Title: Theobromine

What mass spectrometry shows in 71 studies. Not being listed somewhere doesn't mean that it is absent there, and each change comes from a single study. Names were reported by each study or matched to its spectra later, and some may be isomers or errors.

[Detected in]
blood serum (Homo sapiens)  20 studies
blood plasma (Homo sapiens)  19 studies
feces (Homo sapiens)  10 studies
urine (Homo sapiens)  7 studies
leaf (Camellia sinensis)  3 studies
saliva (Homo sapiens)  2 studies
breast milk (Homo sapiens)  2 studies
tea infusion (Camellia sinensis)  1 study
colostrum (Homo sapiens)  1 study
blood (Homo sapiens)  1 study
dried blood spot (Homo sapiens)  1 study
cerebrospinal fluid (Homo sapiens)  1 study
platelets (Homo sapiens)  1 study
vitreous humor (Homo sapiens)  1 study
bronchial epithelial lining fluid (Homo sapiens)  1 study
nasal lavage fluid (Homo sapiens)  1 study
sputum (Homo sapiens)  1 study
sweat (Homo sapiens)  1 study
skin (Homo sapiens)  1 study
meconium (Homo sapiens)  1 study
synovial fluid (Homo sapiens)  1 study

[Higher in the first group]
regular coffee drinkers vs non-coffee drinkers, all with knee osteoarthritis, in blood serum of people with knee osteoarthritis: 30-fold (n=39)

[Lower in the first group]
acute GVHD onset vs no GVHD (day 90), allogeneic stem cell transplant recipients, in human EDTA blood plasma from adults in HLA-identical sibling stem cell transplant pairs: 4.3-fold (n=26)
transplant recipients without GVHD (day 90) vs healthy sibling donors, in human EDTA blood plasma from adults in HLA-identical sibling stem cell transplant pairs: 1.9-fold (n=30)
transplant recipients at acute GVHD onset vs healthy sibling donors, in human EDTA blood plasma from adults in HLA-identical sibling stem cell transplant pairs: 9-fold (n=26)
fatal vs asymptomatic COVID-19, in serum of adult COVID-19 patients without major comorbidities: 1.6-fold (n=16)
liver cirrhosis vs healthy, in human blood serum: 11-fold (n=26)